**TG 16:0_34:3**

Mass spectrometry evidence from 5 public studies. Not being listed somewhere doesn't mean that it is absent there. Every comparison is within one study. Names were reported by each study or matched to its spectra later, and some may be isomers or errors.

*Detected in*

  N/TERT-1 cells (Homo sapiens) — 1 study
  blood serum (Homo sapiens) — 1 study
  blood plasma (Homo sapiens) — 1 study
  breast cancer cell lines (Homo sapiens) — 1 study
  EO771 cells (Mus musculus) — 1 study

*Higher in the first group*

  mouse EO771 breast cancer cells | palmitoleic acid (5 µM, 2 days) vs DMSO | 6.2x (n=3)